Serum metabolite changes with Saccharomyces boulardii in mice with cerulein-induced acute pancreatitis (positive mode)

Mice with acute pancreatitis induced by cerulein, a cholecystokinin analogue that injures pancreatic acinar cells at high doses, received the probiotic yeast Saccharomyces boulardii. Their serum was compared with that of mice that had pancreatitis without the yeast. Profiling used untargeted reverse-phase LC-MS in positive ion mode.

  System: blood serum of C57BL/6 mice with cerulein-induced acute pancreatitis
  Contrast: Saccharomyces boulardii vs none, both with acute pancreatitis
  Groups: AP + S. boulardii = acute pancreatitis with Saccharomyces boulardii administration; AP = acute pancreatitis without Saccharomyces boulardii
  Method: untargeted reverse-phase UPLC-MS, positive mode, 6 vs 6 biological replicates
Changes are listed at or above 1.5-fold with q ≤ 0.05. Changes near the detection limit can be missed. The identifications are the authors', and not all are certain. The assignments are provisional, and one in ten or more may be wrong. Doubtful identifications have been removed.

Of 82 compounds compared, 8 were higher and 4 lower in “AP + S. boulardii” than in “AP”.

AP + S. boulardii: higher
AMP: 7.1-fold, 6/6 agree; Adenosine: 2.3-fold, 6/6 agree; CAR 16:1: 2.2-fold, 6/6 agree; PC 16:0_20:5: 2.1-fold, 5/6 agree; CAR 14:1: 1.9-fold, 6/6 agree; CAR 18:1: 1.8-fold, 6/6 agree; CAR 12:0: 1.7-fold, 5/6 agree; CAR 10:0: 1.7-fold, 6/6 agree.

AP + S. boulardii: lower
Cer 18:1;O2/24:1: 3.4-fold, 5/5 agree; Vaccenic acid: 2-fold, 6/6 agree; Tauro-alpha-muricholic acid: 1.8-fold, 6/6 agree; Indole-3-acetic acid: 1.8-fold, 6/6 agree.

AMP and adenosine are higher with the yeast, as are several medium- and long-chain acylcarnitines (CAR 10:0 to CAR 18:1). Ceramide Cer 18:1;O2/24:1 is lower. Serum nucleotide levels are sensitive to haemolysis and to how samples are handled, so the purine changes call for targeted confirmation.